## Annotated metabolites in dried leaves of Paralychnophora atkinsiae (Asteraceae)

Leaves of the Brazilian Asteraceae shrub Paralychnophora atkinsiae were air-dried, ground and extracted with ethanol–water, and the extract was defatted with hexane before UHPLC–high-resolution mass spectrometry. The extract was one of many Asteraceae leaf extracts screened for inhibitors of Leishmania major dihydroorotate dehydrogenase, the enzyme catalysing the fourth step of de novo pyrimidine synthesis in the parasite. Compounds were annotated from retention time, accurate mass and fragmentation against libraries of Asteraceae natural products.

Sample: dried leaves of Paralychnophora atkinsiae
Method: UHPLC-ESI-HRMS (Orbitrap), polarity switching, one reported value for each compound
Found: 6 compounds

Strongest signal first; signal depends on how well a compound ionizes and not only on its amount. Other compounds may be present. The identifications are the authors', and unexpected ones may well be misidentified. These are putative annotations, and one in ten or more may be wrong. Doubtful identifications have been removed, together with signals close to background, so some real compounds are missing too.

| Rank | Metabolite |
| --- | --- |
| 1 | 5-O-Feruloylquinic acid |
| 2 | Quinic acid |
| 3 | Methyl 5-O-caffeoylquinate |
| 4 | Luteolin |
| 5 | Ferulic acid |
| 6 | Quercetin 3-O-arabinosyl-rhamnoside |

Hydroxycinnamic acid esters of quinic acid, which are typical of the family, are annotated (feruloylquinic acid and a methyl caffeoylquinate), alongside free quinic acid and free ferulic acid. The flavone luteolin and a quercetin glycoside are the flavonoids annotated.